Title: TG 18:2_36:4

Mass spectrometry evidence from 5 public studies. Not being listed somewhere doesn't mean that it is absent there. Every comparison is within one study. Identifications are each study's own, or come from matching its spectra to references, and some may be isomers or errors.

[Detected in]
- N/TERT-1 cells (Homo sapiens); 1 study
- blood serum (Homo sapiens); 1 study
- blood plasma (Homo sapiens); 1 study
- breast cancer cell lines (Homo sapiens); 1 study
- EO771 cells (Mus musculus); 1 study

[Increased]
- acute COVID-19 (at hospital admission) vs healthy controls — EDTA blood plasma of adults — 1.8× (n=28)
- 6 months after COVID-19 hospitalization vs healthy controls — EDTA blood plasma of adults — 1.7× (n=28)